Title: Flowers versus leaves of Salix songarica from Shihezi: negative-mode LC–MS metabolites

Flowers (catkins) and leaves of Salix songarica were collected from the same location, Shihezi in Xinjiang, China, and compared by untargeted reversed-phase LC–MS in negative ionization mode. Willow catkins are reproductive organs with little photosynthesis, while leaves are the main photosynthetic and defensive tissue, so their chemistry is expected to differ widely.

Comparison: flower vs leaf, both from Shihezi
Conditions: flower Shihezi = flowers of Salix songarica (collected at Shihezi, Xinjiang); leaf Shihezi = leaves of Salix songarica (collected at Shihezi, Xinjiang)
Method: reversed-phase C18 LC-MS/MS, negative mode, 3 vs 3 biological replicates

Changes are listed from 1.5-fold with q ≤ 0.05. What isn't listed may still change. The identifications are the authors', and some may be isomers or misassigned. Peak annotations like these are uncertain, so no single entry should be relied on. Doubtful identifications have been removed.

Of 59 compounds compared, 12 were higher and 8 lower in “flower Shihezi” than in “leaf Shihezi”.

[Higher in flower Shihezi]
Quercetin 3-O-glucuronide: 23x, 3/3 agree; UDP-galactose: 16x, 3/3 agree; Luteolin: 14x, 3/3 agree; UDP-N-acetylglucosamine: 10x, 3/3 agree; LPA 18:2: 6.1x, 3/3 agree; Galacturonic acid: 5.6x, 3/3 agree; Procyanidin B1: 4.7x, 3/3 agree; Quinic acid: 3.3x, 3/3 agree; 9,10-DiHOME: 3.1x, 3/3 agree; 12,13-DiHOME: 2.9x, 3/3 agree; Jasmonic acid: 2.4x, 3/3 agree; Azelaic acid: 1.8x, 3/3 agree.

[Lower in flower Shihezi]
3-Dehydroshikimic acid: 49x, 3/3 agree; Glutathione: 8.3x, 3/3 agree; Pheophorbide A: 7.8x, 3/3 agree; 2,4-Dihydroxybenzoic acid: 7.2x, 3/3 agree; Salicin: 4.7x, 3/3 agree; Caffeic acid O-glucoside: 4.4x, 3/3 agree; Threonic acid: 1.7x, 3/3 agree; LPC 18:3: 1.7x, 3/3 agree.

Flowers carry more flavonoids, including quercetin 3-O-glucuronide, luteolin and procyanidin B1, and more of the nucleotide sugars UDP-galactose and UDP-N-acetylglucosamine used in glycosylation and cell-wall building. Leaves have far more 3-dehydroshikimic acid, an intermediate of the shikimate pathway, plus glutathione, the chlorophyll catabolite pheophorbide A and the willow salicinoid salicin. The sex of the sampled catkins is not stated, and willows are dioecious.